**Metabolites in right-sided versus left-sided colon tumours from women (HILIC negative-mode LC-MS)**

Primary tumour tissue was taken at surgical colectomy from women aged 55 or older with stage I–III colon cancer. Tumours were grouped by side: right (cecum, ascending colon, hepatic flexure) or left (splenic flexure through rectosigmoid). Snap-frozen tissue was extracted with methanol/acetonitrile and profiled by untargeted hydrophilic interaction chromatography–mass spectrometry in negative ion mode. Right-sided colon cancer is more common in women and carries the poorest outcomes among colorectal cancers.

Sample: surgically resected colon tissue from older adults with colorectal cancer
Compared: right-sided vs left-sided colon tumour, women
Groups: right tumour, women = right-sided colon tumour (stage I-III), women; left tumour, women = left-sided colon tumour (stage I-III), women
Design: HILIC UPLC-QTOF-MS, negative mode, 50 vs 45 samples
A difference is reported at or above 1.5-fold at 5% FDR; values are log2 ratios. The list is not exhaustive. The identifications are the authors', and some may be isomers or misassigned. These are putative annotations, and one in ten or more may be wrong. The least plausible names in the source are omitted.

Of 25 compounds compared, 1 was higher and none lower in “right tumour, women” than in “left tumour, women”.

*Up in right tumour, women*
metabolite	log2 fold change	same direction in
Glucuronic acid	+0.9	37/50

Of the 25 annotated polar metabolites tested, glucuronic acid passed the test, at about twice the level in right-sided tumours. Each group is made up of tumours from different patients, so variation between individuals and stages is spread across both sides. All patients received antibiotics and a bowel preparation shortly before surgery, which may affect gut-derived metabolites.